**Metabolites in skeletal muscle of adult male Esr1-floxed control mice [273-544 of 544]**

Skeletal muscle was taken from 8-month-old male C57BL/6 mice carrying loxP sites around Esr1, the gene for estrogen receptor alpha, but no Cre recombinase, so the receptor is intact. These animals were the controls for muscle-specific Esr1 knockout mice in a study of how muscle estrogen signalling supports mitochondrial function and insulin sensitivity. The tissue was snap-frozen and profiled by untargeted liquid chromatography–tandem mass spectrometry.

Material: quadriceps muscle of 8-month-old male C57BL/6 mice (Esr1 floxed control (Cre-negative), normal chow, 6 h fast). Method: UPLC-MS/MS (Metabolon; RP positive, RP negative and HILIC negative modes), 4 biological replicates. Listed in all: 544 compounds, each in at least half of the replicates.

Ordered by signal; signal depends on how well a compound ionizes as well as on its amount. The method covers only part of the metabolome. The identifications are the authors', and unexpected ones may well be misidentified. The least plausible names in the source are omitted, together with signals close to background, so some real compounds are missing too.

LPE P-18:1 (tentative); ADP; Mannose; LPE P-18:0 (tentative); Phenol sulfate; Deoxycytidine; MG 14:0; Glycerophosphoinositol (tentative); Homocitrulline; SM 18:1;O2/18:1 or SM 18:2;O2/18:0; Arabonic acid or Xylonic acid; PE 18:2_18:2 (tentative); Succinylcarnitine; 2-Hydroxy-3-methylbutyric acid; PE P-18:1/18:2 (tentative); 4-Hydroxynonenal glutathione.
LPC 16:0 (tentative): detected in 3 of 4; Glucose 6-phosphate; Ribonic acid; 2-Aminoadipic acid; SM 18:2;O2/16:0 or SM 18:1;O2/16:1 (tentative); Cysteine; Cer 38:1;O2 (tentative); Uric acid; N-Acetyltaurine; LPI 20:4 (tentative); UDP-glucuronic acid; CAR 3:0;DC; SM 41:2;O2 (tentative); Palmitoylethanolamide; 3-Ureidopropionic acid; Phosphoethanolamine.
LPC 18:3 (tentative); Guanidinoethyl sulfonate; Stearoyl ethanolamide; SM 39:1;O2 (tentative); 3-Hydroxyhexadecanoic acid; N1-Methyl-2-pyridone-5-carboxamide; Cer 18:0;O2/16:0; N-Acetylmethionine sulfoxide; FA 22:1; DG 30:1 (tentative); Sarcosine; N-Methylalanine; LPS 16:0 (tentative); Pyridoxamine 5'-phosphate; 4-Hydroxyphenyllactic acid; CAR 10:0.
Guanosine; 17-Methylstearic acid; Glutaric acid; 12-HETE; Stachydrine; S-Adenosylhomocysteine; HexCer 18:1;O2/18:0; Methylguanidine; Oleoyl ethanolamide; Glycerol 3-phosphate; DG 32:1 (tentative); 2-Hydroxystearic acid; MG 22:6; Stearidonic acid; CAR 10:1; N-Methylproline.
3-Hydroxy-3-methylglutaric acid; LacCer 18:1;O2/18:0 (tentative); UDP-glucose; LPG 16:0 (tentative); Tiglylcarnitine; CDP-choline; Adenosine; p-Cresol sulfate; Indoxyl sulfate; 3-Hydroxystearic acid; PC P-16:0/16:1 (tentative); 2-Hydroxyadipic acid; FAD; LPE 20:4 (tentative); 2-Oxoglutaric acid; N-Acetylcarnosine.
Cholest-4-en-3-one; N-Acetylglutamine; 2-Hydroxybutyric acid or 2-Hydroxyisobutyric acid; Cer 18:2;O2/22:0 (tentative); N-Stearoyltaurine; 3-Hydroxydodecanoic acid; Cysteine-glutathione disulfide; Pyroglutamine (tentative); PG 16:0_16:0; S-Adenosylmethionine; CAR 22:0 (tentative); N-Acetylglutamic acid; FA 12:1: detected in 3 of 4; Phenylacetylglycine; PE 16:0_16:0 (tentative); Arabitol or Xylitol.
Val-Gly; N-Oleoyl taurine; UDP-N-acetylglucosamine or UDP-N-acetylgalactosamine; Orotidine; LPC 20:4 (tentative); 12,13-DiHOME; 1-Methyladenosine; 7-Methylguanine; Pseudouridine; Gluconic acid; Pyridoxal 5'-phosphate; N-Monomethylarginine: detected in 3 of 4; SM 33:1;O2 (tentative); Kynurenine; Imidazolelactic acid; LPG 18:2 (tentative).
Mannose 6-phosphate; N-Glycolylneuraminic acid; Sphingadienine (tentative); Pyruvic acid; Ile-Gly; Uracil; SM 39:2;O2 (tentative); 7-Hydroxycholesterol; Argininosuccinic acid; 14-HDoHE or 17-HDoHE; Hexanoylglycine; Pantetheine 4'-phosphate; Hexose diphosphate; 3-Hydroxyisobutyric acid; Thioproline; Thiamine.
3-Hydroxydecanoic acid; Nicotinamide riboside; 9,10-DiHOME; N1-Acetylspermidine; CDP-ethanolamine; SM 18:1;O2/14:0 or SM 16:1;O2/16:0 (tentative); N-Acetylarginine; MG 22:6 (tentative); CAR 24:1 (tentative): detected in 3 of 4; Pro-Gly; FA 22:2; Sphinganine; Phe-Gly; Ribitol; N-Acetylalanine; Pyridoxal.
15-HETE; Adenosine 3',5'-diphosphate; CMP-N-acetylneuraminic acid; Galactosylhydroxylysine; HexCer 18:1;O2/16:0; SM 18:0;O2/22:0 (tentative); Ethylmalonic acid; Azelaic acid; 2-Hydroxyglutaric acid; LPI 16:0; LPE 18:0 (tentative): detected in 2 of 4; DG 14:0_16:0; 12-HHTrE; Cer 32:1;O2 (tentative); Homoarginine: detected in 3 of 4; Thymidine.
Maltotetraose; PRPP; Gly-Leu; Fructose; Methylmalonic acid; MG 20:4: detected in 3 of 4; NAD+; Imidazolepropionic acid; Oleoylcholine; Pimelic acid; Maleic acid; Campesterol; N-Formylmethionine; Orotic acid; UDP-galactose; SM 38:0;O2 (tentative).
Methyl phosphate; SM 18:2;O2/23:1 (tentative); Linoleoyl ethanolamide; N-Acetylglucosamine or N-Acetylgalactosamine; Equol sulfate; Inositol 1-phosphate; Gly-Val; LPI 18:1 (tentative); Phe-Ala; AICAR; Tauroursodeoxycholic acid: detected in 3 of 4; beta-Muricholic acid; 3-Hydroxyisovaleric acid; 6-Phosphogluconic acid; CAR 4:0;DC; N-Acetylasparagine.
Palmitoleoyl ethanolamide (tentative); Indole-3-propionic acid: detected in 3 of 4; LPG 18:1 (tentative): detected in 3 of 4; LPC 24:0: detected in 3 of 4; Methionine sulfone; Carboxyethyl-GABA: detected in 3 of 4; Dimethylmalonic acid: detected in 3 of 4; 2-Hydroxydecanoic acid; Ribulose or Xylulose; 3-Hydroxyoctanoic acid; Thiamine pyrophosphate; Leu-Gly; Chiro-inositol; N-Formylanthranilic acid; Palmitoylcholine: detected in 3 of 4; 1-Methylimidazoleacetic acid.
2-Aminooctanoic acid: detected in 3 of 4; Hippuric acid; N-Acetylglucosamine 1-phosphate; 2'-O-Methylcytidine: detected in 3 of 4; Galactose 1-phosphate; 3-Methylcytidine; Tyr-Gly; Guanine; MG 18:3: detected in 2 of 4; Deoxyuridine; Argininic acid (tentative); Indolelactic acid: detected in 3 of 4; p-Cresol glucuronide (tentative); Phenyllactic acid; LPG 18:0; 8-Hydroxyoctanoic acid.
3-Hydroxyhexanoic acid: detected in 3 of 4; MG 20:3; Taurodeoxycholic acid: detected in 3 of 4; gamma-Glu-Thr; Val-Leu; Pyridoxamine; LPS 18:1: detected in 3 of 4; Adenosine 2'-phosphate; dTMP; Isovalerylglycine; N-Acetylglucosaminylasparagine; C-Glycosyltryptophan; N-Acetylphenylalanine; Dihydroxyacetone phosphate; Putrescine: detected in 3 of 4; gamma-Glu-Leu.
2-Methylcitric acid or Homocitric acid; N6-Acetyllysine; Ophthalmic acid: detected in 3 of 4; N-Acetylleucine; 2-Hydroxyisocaproic acid: detected in 3 of 4; SM 38:2;O2 (tentative): detected in 2 of 4; Thiamine monophosphate; Maltohexaose: detected in 3 of 4; Xanthosine; gamma-Glu-Val: detected in 3 of 4; Deoxycholic acid: detected in 3 of 4; 3'-AMP; Trp-Gly; FMN; 4-Ethylphenyl sulfate; SM 18:2;O2/18:1 (tentative): detected in 2 of 4.
Cholic acid: detected in 2 of 4; Cinnamoylglycine: detected in 3 of 4; LPI 18:2 (tentative): detected in 2 of 4; CAR 24:0 (tentative): detected in 2 of 4; N-Acetylhistidine: detected in 2 of 4; Glycerophosphoserine (tentative); Sebacic acid: detected in 2 of 4; Phytosphingosine: detected in 2 of 4; 4-Pyridoxic acid: detected in 3 of 4; Biopterin: detected in 3 of 4; Deoxyinosine: detected in 3 of 4; Sucrose: detected in 2 of 4; Corticosterone: detected in 2 of 4; Taurochenodeoxycholic acid: detected in 2 of 4; Taurohyodeoxycholic acid: detected in 2 of 4; beta-Citrylglutamic acid: detected in 2 of 4.